# Liver metabolite changes after carbon tetrachloride injury in mice (HILIC positive-ion LC-MS)

Male C57BL/6J mice were gavaged with saline for ten days. They then received an intraperitoneal injection of carbon tetrachloride in olive oil, or olive oil alone, before their livers were profiled. Carbon tetrachloride is bioactivated by cytochrome P450 2E1 to radicals that peroxidize membrane lipids and kill hepatocytes.

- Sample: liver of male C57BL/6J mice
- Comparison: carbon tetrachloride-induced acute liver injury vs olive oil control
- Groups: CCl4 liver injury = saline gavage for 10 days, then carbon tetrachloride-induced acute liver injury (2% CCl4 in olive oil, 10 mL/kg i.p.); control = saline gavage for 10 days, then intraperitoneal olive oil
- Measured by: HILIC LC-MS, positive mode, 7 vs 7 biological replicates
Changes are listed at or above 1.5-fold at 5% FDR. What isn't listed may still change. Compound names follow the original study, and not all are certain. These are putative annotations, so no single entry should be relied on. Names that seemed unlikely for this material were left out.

Of 91 compounds tested, 10 were higher and 5 lower in “CCl4 liver injury” than in “control”.

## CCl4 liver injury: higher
{"metabolite": "Histidine", "fold change": "4.1×"}
{"metabolite": "Trimethylamine N-oxide", "fold change": "3.1×"}
{"metabolite": "SM 18:1;O2/18:0", "fold change": "2.3×"}
{"metabolite": "2-Aminoadipic acid", "fold change": "2.2×"}
{"metabolite": "Ergothioneine", "fold change": "2.2×"}
{"metabolite": "Glycerophosphoethanolamine", "fold change": "1.8×"}
{"metabolite": "Glutathione disulfide", "fold change": "1.7×"}
{"metabolite": "CAR 14:0", "fold change": "1.7×"}
{"metabolite": "Cystathionine", "fold change": "1.6×"}
{"metabolite": "Glutamine", "fold change": "1.5×"}

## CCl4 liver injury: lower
{"metabolite": "EPA", "fold change": "5.7×"}
{"metabolite": "CDP-choline", "fold change": "2.1×"}
{"metabolite": "PS 18:0_20:4", "fold change": "1.7×"}
{"metabolite": "Threonine", "fold change": "1.7×"}
{"metabolite": "Lys-Val", "fold change": "1.5×"}

Histidine and trimethylamine N-oxide rise most. Glutathione disulfide and cystathionine are also higher, in line with oxidative stress and demand on the transsulfuration pathway. Eicosapentaenoic acid falls nearly sixfold, and CDP-choline falls about twofold.